# TG 18:2_18:2_22:6

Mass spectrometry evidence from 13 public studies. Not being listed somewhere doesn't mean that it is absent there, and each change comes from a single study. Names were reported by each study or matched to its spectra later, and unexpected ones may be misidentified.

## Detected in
• liver (Mus musculus)	4 studies
• heart (Mus musculus)	2 studies
• kidney marrow (Danio rerio)	1 study
• blood plasma (Homo sapiens)	1 study
• gastrocnemius muscle (Mus musculus)	1 study
• skin wound (Mus musculus)	1 study
• blood plasma (Mus musculus)	1 study
• kidney (Mus musculus)	1 study
• testis (Mus musculus)	1 study
• liver (Sus scrofa)	1 study